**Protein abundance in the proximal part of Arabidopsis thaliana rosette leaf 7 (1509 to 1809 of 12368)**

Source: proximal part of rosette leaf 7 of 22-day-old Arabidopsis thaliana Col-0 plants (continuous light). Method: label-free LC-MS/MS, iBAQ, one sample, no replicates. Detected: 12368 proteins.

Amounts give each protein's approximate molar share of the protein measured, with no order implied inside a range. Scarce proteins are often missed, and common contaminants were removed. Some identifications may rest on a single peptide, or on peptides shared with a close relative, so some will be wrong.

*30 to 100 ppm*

| gene name | protein |
| --- | --- |
| 4CLL5 | Peroxisomal OPC-8:0-CoA ligase 1 |
| 4CLL7 | 4-coumarate--CoA ligase-like 7 |
| AAP3 | Amino acid permease 3 |
| AARE | Acylamino-acid-releasing enzyme |
| ABCI8 | Iron-sulfur cluster assembly SufBD family protein ABCI8, chloroplastic |
| ACA4 | Calcium-transporting ATPase 4, plasma membrane-type |
| ACLB-1 | ATP-citrate synthase beta chain protein 1 |
| AED1 | Aspartyl protease AED1 |
| AER | NADPH-dependent oxidoreductase 2-alkenal reductase |
| AGAL3 | Alpha-galactosidase 3 |
| AHA3 | ATPase 3, plasma membrane-type |
| AHASS1 | Acetolactate synthase small subunit 1, chloroplastic |
| ALDH6B2 | Methylmalonate-semialdehyde dehydrogenase [acylating], mitochondrial |
| ALPHAC-AD | AP-2 complex subunit alpha-2 |
| ALS | Acetolactate synthase, chloroplastic |
| ALY2 | THO complex subunit 4B |
| AMT1-1 | Ammonium transporter 1 member 1 |
| APP1 | Aminopeptidase P1 |
| ARASP2 | Probable membrane metalloprotease ARASP2, chloroplastic |
| ARD3 | Acireductone dioxygenase 3 |
| ARF3 | ADP-ribosylation factor 3 |
| ASB2 | Anthranilate synthase beta subunit 2, chloroplastic |
| ASNAP2 | Alpha-soluble NSF attachment protein 2 |
| At1g06650 | 1-aminocyclopropane-1-carboxylate oxidase homolog 3 |
| At1g12010 | 1-aminocyclopropane-1-carboxylate oxidase 3 |
| At1g12230 | transaldolase |
| At1g21670 | (thale cress) hypothetical protein |
| At1g22280 | Probable protein phosphatase 2C 9 |
| At1g30630 | Coatomer subunit epsilon-1 |
| At1g35420 | Carboxymethylenebutenolidase homolog |
| At1g51650 | ATP synthase subunit epsilon, mitochondrial |
| At1g54500 | At1g54500/F20D21_31 |
| At1g56580 | (thale cress) hypothetical protein |
| At1g65270 | ER membrane protein complex subunit 10 |
| At1g66130 | NAD(P)-binding Rossmann-fold superfamily protein |
| AT1G70770 |  |
| At1g72550 | Phenylalanine--tRNA ligase beta subunit, cytoplasmic |
| At1g72640 | At1g72640 |
| At1g75680 | Endoglucanase 10 |
| At2g03980 | GDSL esterase/lipase At2g03980 |
| At2g20690 | Riboflavin synthase |
| At2g21960 | Expressed protein |
| At2g24420 | AT2G24420 protein |
| At2g24860 | At2g24860/F27C12.22 |
| At2g25970 | K Homology domain-containing protein |
| At2g28790 | Pathogenesis-related thaumatin superfamily protein |
| At2g30695 | peptidylprolyl isomerase |
| At2g33210 | Chaperonin CPN60-like 1, mitochondrial |
| At2g35010 | Thioredoxin O1, mitochondrial |
| At2g36835 | (thale cress) hypothetical protein |
| At2g40290 | Eukaryotic translation initiation factor 2 subunit alpha homolog |
| At2g45990 | Ribosomal RNA small subunit methyltransferase G |
| At3g04830 | ER membrane protein complex subunit 2 |
| At3g05900 | Uncharacterized protein |
| At3g05950 | Germin-like protein subfamily 1 member 7 |
| At3g09580 | (thale cress) hypothetical protein |
| At3g11800 | (thale cress) hypothetical protein |
| At3g20680 | (thale cress) hypothetical protein |
| At3g20790 | NAD(P)-binding Rossmann-fold superfamily protein |
| At3g27570 | AT3g27570/MMJ24_12 |
| At3g29185 | Uncharacterized protein At3g29185 |
| At3g44330 | Nicalin |
| At3g44620 | acid phosphatase |
| At3g47560 | Alpha/beta-Hydrolases superfamily protein |
| AT3G47800 |  |
| At3g50390 | At3g50390 |
| At3g53180 | Nodulin / glutamate-ammonia ligase-like protein |
| At3g56060 | Glucose-methanol-choline oxidoreductase N-terminal domain-containing protein |
| At3g56460 | Enoyl reductase (ER) domain-containing protein |
| At3g57890 | TBCC domain-containing protein 1 |
| At3g59840 | Allyl alcohol dehydrogenase-like protein |
| At4g02340 | soluble epoxide hydrolase |
| AT4G10060 |  |
| At4g10320 | Isoleucine--tRNA ligase, cytoplasmic |
| At4g11175 | Translation initiation factor IF-1, chloroplastic |
| At4g13360 | 3-hydroxyisobutyryl-CoA hydrolase-like protein 3, mitochondrial |
| At4g15630 | CASP-like protein 1E1 |
| At4g16380 | Heavy metal transport/detoxification superfamily protein |
| AT4G23820 |  |
| At4g28706 | PfkB-like carbohydrate kinase family protein |
| At4g29590 | S-adenosyl-L-methionine-dependent methyltransferases superfamily protein |
| At4g29680 | Alkaline-phosphatase-like family protein |
| At4g30310 | FGGY carbohydrate kinase domain-containing protein |
| At4g39150 | AT4g39150/T22F8_50 |
| AT4G39960 |  |
| At5g08100 | Isoaspartyl peptidase/L-asparaginase 1 |
| At5g12110 | Elongation factor 1-beta 1 |
| At5g13200 | GEM-like protein 5 |
| At5g13980 | Probable alpha-mannosidase At5g13980 |
| At5g15910 | NAD(P)-binding Rossmann-fold superfamily protein |
| At5g16400 | Thioredoxin F2, chloroplastic |
| At5g17000 | 2-alkenal reductase [NAD(P)(+)] |
| At5g19860 | Uncharacterized protein |
| At5g23920 | DUF7733 domain-containing protein |
| At5g24690 | Uncharacterized protein At5g24690 |
| At5g40450 | Uncharacterized protein At5g40450 |
| At5g44320 | Eukaryotic translation initiation factor 3 subunit D |
| At5g48790 | LOW PSII ACCUMULATION protein (DUF1995) |
| At5g52190 | At5g52190 |
| At5g53850 | Probable bifunctional methylthioribulose-1-phosphate dehydratase/enolase-phosphatase E1 |
| At5g58490 | NAD-dependent epimerase/dehydratase domain-containing protein |
| At5g63180 | Probable pectate lyase 22 |
| At5g66420 | AT5g66420/K1F13_7 |
| BAM2 | Beta-amylase 2, chloroplastic |
| BGLU26 | Beta-glucosidase 26, peroxisomal |
| BHLH80 | Transcription factor bHLH80 |
| BRL1 | Serine/threonine-protein kinase BRI1-like 1 |
| BSL1 | Serine/threonine-protein phosphatase BSL1 |
| BXL1 | Beta-D-xylosidase 1 |
| BXL7 | Probable beta-D-xylosidase 7 |
| CAT1 | Catalase-1 |
| CATHB2 | Cathepsin B-like protease 2 |
| CER26 | Protein ECERIFERUM 26 |
| CJD1 | Protein CHLOROPLAST J-LIKE DOMAIN 1, chloroplastic |
| CLPP2 | ATP-dependent Clp protease proteolytic subunit 2, mitochondrial |
| CPA | N-carbamoylputrescine amidase |
| CPN60B2 | Chaperonin 60 subunit beta 2, chloroplastic |
| CRRSP55 | Cysteine-rich repeat secretory protein 55 |
| CUT1 | 3-ketoacyl-CoA synthase 6 |
| CWINV1 | Beta-fructofuranosidase, insoluble isoenzyme CWINV1 |
| CYCLASE1 | Cyclase-like protein 1 |
| CYP19-3 | Peptidyl-prolyl cis-trans isomerase CYP19-3 |
| CYP21-4 | Peptidyl-prolyl cis-trans isomerase CYP21-4 |
| CYP71B7 | Cytochrome P450 71B7 |
| CYP73A5 | Trans-cinnamate 4-monooxygenase |
| CYP79F1 | Dihomomethionine N-hydroxylase |
| CYP83B1 | Cytochrome P450 83B1 |
| CYS4 | Cysteine proteinase inhibitor 4 |
| CYS6 | Cysteine proteinase inhibitor 6 |
| CYSD2 | Bifunctional L-3-cyanoalanine synthase/cysteine synthase D2 |
| CYTB5-C | Cytochrome B5 isoform C |
| DRP1E | Phragmoplastin DRP1E |
| DRP2B | Dynamin-2B |
| DSK2B | Ubiquitin domain-containing protein DSK2b |
| DSP4 | Phosphoglucan phosphatase DSP4, chloroplastic |
| ECR | Very-long-chain enoyl-CoA reductase |
| EDD1 | Glycine--tRNA ligase, chloroplastic/mitochondrial 2 |
| EGC2 | EG45-like domain containing protein 2 |
| EGY2 | Probable zinc metalloprotease EGY2, chloroplastic |
| EIF(ISO)4E | Eukaryotic translation initiation factor isoform 4E |
| EIF(ISO)4G1 | Eukaryotic translation initiation factor isoform 4G-1 |
| EIF4A3 | Eukaryotic initiation factor 4A-III homolog |
| EIF6-2 | Eukaryotic translation initiation factor 6-2 |
| ELF5A-3 | Eukaryotic translation initiation factor 5A-3 |
| EMB3004 | Bifunctional 3-dehydroquinate dehydratase/shikimate dehydrogenase, chloroplastic |
| ENODL14 | Early nodulin-like protein 14 |
| ERDJ3B | DnaJ protein ERDJ3B |
| EXL3 | Protein EXORDIUM-like 3 |
| EXLA1 | Expansin-like A1 |
| EXLB1 | Expansin-like B1 |
| FAB2 | Stearoyl-[acyl-carrier-protein] 9-desaturase 7, chloroplastic |
| FAX3 | Protein FATTY ACID EXPORT 3, chloroplastic |
| FLAP1 | FLUCTUATING-LIGHT-ACCLIMATION protein 1, chloroplastic |
| FOLD4 | Bifunctional protein FolD 4, chloroplastic |
| FTSH4 | ATP-dependent zinc metalloprotease FTSH 4, mitochondrial |
| FTSH8 | ATP-dependent zinc metalloprotease FTSH 8, chloroplastic |
| FTSZ1 | Cell division protein FtsZ homolog 1, chloroplastic |
| FTSZ2-1 | Cell division protein FtsZ homolog 2-1, chloroplastic |
| G6PD1 | Glucose-6-phosphate 1-dehydrogenase 1, chloroplastic |
| GAMMACA1 | Gamma carbonic anhydrase 1, mitochondrial |
| GAPC2 | Glyceraldehyde-3-phosphate dehydrogenase GAPC2, cytosolic |
| GASA14 | Gibberellin-regulated protein 14 |
| GDH1 | Glutamate dehydrogenase 1 |
| GER2 | Putative GDP-L-fucose synthase 2 |
| GGAT2 | Glutamate--glyoxylate aminotransferase 2 |
| GGR | Heterodimeric geranylgeranyl pyrophosphate synthase small subunit, chloroplastic |
| GLN1-1 | Glutamine synthetase cytosolic isozyme 1-1 |
| GLUTRBP | Glutamyl-tRNA reductase-binding protein, chloroplastic |
| GPP2 | (DL)-glycerol-3-phosphatase 2 |
| GPX2 | Probable glutathione peroxidase 2 |
| GRXC1 | Glutaredoxin-C1 |
| GSL-OH | Probable 2-oxoacid dependent dioxygenase |
| GSTU27 | Glutathione S-transferase U27 |
| HCF164 | Thioredoxin-like protein HCF164, chloroplastic |
| HCF173 | Protein HIGH CHLOROPHYLL FLUORESCENCE PHENOTYPE 173, chloroplastic |
| HIR2 | Hypersensitive-induced response protein 2 |
| IDH2 | Isocitrate dehydrogenase [NAD] regulatory subunit 2, mitochondrial |
| IF3-4 | Translation initiation factor IF3-4, chloroplastic |
| IGPS | Indole-3-glycerol phosphate synthase, chloroplastic |
| IMDH2 | 3-isopropylmalate dehydrogenase 2, chloroplastic |
| IMDH3 | 3-isopropylmalate dehydrogenase 3, chloroplastic |
| KOR | Endoglucanase 25 |
| LACS8 | Long chain acyl-CoA synthetase 8 |
| LACS9 | Long chain acyl-CoA synthetase 9, chloroplastic |
| LIL3.1 | Light-harvesting complex-like protein 3 isotype 1, chloroplastic |
| LSF1 | Phosphoglucan phosphatase LSF1, chloroplastic |
| LTA3 | Dihydrolipoyllysine-residue acetyltransferase component 1 of pyruvate dehydrogenase complex, mitochondrial |
| LYM1 | LysM domain-containing GPI-anchored protein 1 |
| MFP2 | Peroxisomal fatty acid beta-oxidation multifunctional protein MFP2 |
| MIRO1 | Mitochondrial Rho GTPase 1 |
| MKK1 | Mitogen-activated protein kinase kinase 1 |
| MPC3 | Mitochondrial pyruvate carrier 3 |
| MPK4 | Mitogen-activated protein kinase 4 |
| MSBP1 | Membrane steroid-binding protein 1 |
| MSRB1 | Peptide methionine sulfoxide reductase B1, chloroplastic |
| MUR1 | GDP-mannose 4,6 dehydratase 2 |
| MVD1 | Diphosphomevalonate decarboxylase MVD1, peroxisomal |
| NAA15 | N-terminal acetyltransferase A complex auxiliary subunit NAA15 |
| NAD9 | NADH dehydrogenase [ubiquinone] iron-sulfur protein 3 |
| NIFS1 | Cysteine desulfurase, mitochondrial |
| NMAT2 | Nuclear intron maturase 2, mitochondrial |
| NOP56 |  |
| NSF | Vesicle-fusing ATPase |
| NTF2 | Nuclear transport factor 2 |
| OST3B | Probable dolichyl-diphosphooligosaccharide--protein glycosyltransferase subunit 3B |
| OVA1 | Methionine--tRNA ligase, chloroplastic/mitochondrial |
| P2 | NADP-dependent alkenal double bond reductase P2 |
| P5CSB | Delta-1-pyrroline-5-carboxylate synthase B |
| PAA1 | Proteasome subunit alpha type-6-A |
| PAP9 | Probable plastid-lipid-associated protein 9, chloroplastic |
| PATL3 | Patellin-3 |
| PCR1 | Protein PLANT CADMIUM RESISTANCE 1 |
| PDCB1 | PLASMODESMATA CALLOSE-BINDING PROTEIN 1 |
| PDX2 | Probable pyridoxal 5'-phosphate synthase subunit PDX2 |
| PER31 | Peroxidase 31 |
| PER42 | Peroxidase 42 |
| PFK5 | ATP-dependent 6-phosphofructokinase 5, chloroplastic |
| PFP-BETA1 | Pyrophosphate--fructose 6-phosphate 1-phosphotransferase subunit beta 1 |
| PGDH3 | D-3-phosphoglycerate dehydrogenase 3, chloroplastic |
| PHOS32 | Universal stress protein PHOS32 |
| PHOT2 | Phototropin-2 |
| PIP1.4 | Probable aquaporin PIP1-4 |
| PK | Pyridoxal kinase |
| PME44 | Probable pectinesterase/pectinesterase inhibitor 44 |
| PP2AA2 | Serine/threonine-protein phosphatase 2A 65 kDa regulatory subunit A beta isoform |
| PPD2 | PsbP domain-containing protein 2, chloroplastic |
| PPD5 | PsbP domain-containing protein 5, chloroplastic |
| PPOX2 | Protoporphyrinogen oxidase 2, chloroplastic/mitochondrial |
| PVA11 | Vesicle-associated protein 1-1 |
| PXM16 | Insulin-degrading enzyme-like 1, peroxisomal |
| PYD1 | Dihydropyrimidine dehydrogenase (NADP(+)), chloroplastic |
| PYD3 | Beta-ureidopropionase |
| PYL1 | Abscisic acid receptor PYL1 |
| RABA1C | Ras-related protein RABA1c |
| RABA4A | Ras-related protein RABA4a |
| RABG3A | Ras-related protein RABG3a |
| RAD23C | Ubiquitin receptor RAD23c |
| RAD23D | Ubiquitin receptor RAD23d |
| RBG2 | Glycine-rich RNA-binding protein 2, mitochondrial |
| RBP45A | Polyadenylate-binding protein RBP45A |
| RCE1 | NEDD8-conjugating enzyme Ubc12 |
| REC1 | Protein REDUCED CHLOROPLAST COVERAGE 1 |
| REC2 | Protein REDUCED CHLOROPLAST COVERAGE 2 |
| RH11 | DEAD-box ATP-dependent RNA helicase 11 |
| RHON1 | Rho-N domain-containing protein 1, chloroplastic |
| RPL24B | Large ribosomal subunit protein eL24y |
| RPL35AC | Large ribosomal subunit protein eL33y |
| RPN3A | 26S proteasome non-ATPase regulatory subunit 3 homolog A |
| RPN5A | 26S proteasome non-ATPase regulatory subunit 12 homolog A |
| RPN7 | 26S proteasome non-ATPase regulatory subunit 6 homolog |
| RPN8A | 26S proteasome non-ATPase regulatory subunit 7 homolog A |
| RPS26C | Small ribosomal subunit protein eS26x |
| RPS29A | Small ribosomal subunit protein uS14z/uS14y/uS14x |
| RPT2A | 26S proteasome regulatory subunit 4 homolog A |
| RTNLB2 | Reticulon-like protein B2 |
| SBT1.6 | Subtilisin-like protease SBT1.6 |
| SBT3.13 | Subtilisin-like protease SBT3.13 |
| SDRA | Short-chain dehydrogenase/reductase SDRA |
| SEC13A | Protein transport protein SEC13 homolog A |
| SEC23F | Protein transport protein SEC23 F |
| SEC31B | Protein transport protein SEC31 homolog B |
| SEOA | Protein SIEVE ELEMENT OCCLUSION A |
| SKL1 | Probable inactive shikimate kinase like 1, chloroplastic |
| SMD3B | Small nuclear ribonucleoprotein SmD3b |
| SMT1 | Cycloartenol-C-24-methyltransferase |
| SOT17 | Cytosolic sulfotransferase 17 |
| SPDSYN2 | Spermidine synthase 2 |
| SPP | Stromal processing peptidase, chloroplastic |
| SR34 | Serine/arginine-rich-splicing factor SR34 |
| SRC2 | Protein SRC2 homolog |
| SYNO | Asparagine--tRNA ligase, chloroplastic/mitochondrial |
| TAT | Tyrosine aminotransferase |
| TGD2 | Protein TRIGALACTOSYLDIACYLGLYCEROL 2, chloroplastic |
| TMN3 | Transmembrane 9 superfamily member 3 |
| TPL | Protein TOPLESS |
| TPS7 | Probable alpha,alpha-trehalose-phosphate synthase [UDP-forming] 7 |
| TRX2 | Thioredoxin H2 |
| TUBB9 | Tubulin beta-9 chain |
| UAH | Ureidoglycolate hydrolase |
| UBC2 | Ubiquitin-conjugating enzyme E2 2 |
| UBP13 | Ubiquitin C-terminal hydrolase 13 |
| UCH3 | Ubiquitin carboxyl-terminal hydrolase 3 |
| UEV1D | Ubiquitin-conjugating enzyme E2 variant 1D |
| UGT74C1 | UDP-glycosyltransferase 74C1 |
| UGT74D1 | UDP-glycosyltransferase 74D1 |
| UGT78D1 | Flavonol-3-O-rhamnosyltransferase |
| UROS | Uroporphyrinogen-III synthase, chloroplastic |
| VAMP711 | Vesicle-associated membrane protein 711 |
| VHA-G1 | V-type proton ATPase subunit G1 |
| VIPP1 | Membrane-associated protein VIPP1, chloroplastic |
| VLN2 | Villin-2 |
| VTE6 | Protein VTE6, chloroplastic |
| WHY3 | Single-stranded DNA-binding protein WHY3, chloroplastic |
| WLIM1 | LIM domain-containing protein WLIM1 |
| XK1 | D-ribulose kinase |
| XK2 | Xylulose kinase 2 |
| XTH24 | Xyloglucan endotransglucosylase/hydrolase protein 24 |
| XYLA | Xylose isomerase |
| Y3IP1 | Ycf3-interacting protein 1, chloroplastic |
| YCF37 |  |
| YCF54 | Protein YCF54, chloroplastic |